**TG 14:0_18:2_20:4**

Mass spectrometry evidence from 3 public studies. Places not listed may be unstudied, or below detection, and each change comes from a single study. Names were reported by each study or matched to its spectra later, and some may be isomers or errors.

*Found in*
- blood plasma (Mus musculus)	1 study
- milk (Mus musculus)	1 study
- liver (Mus musculus)	1 study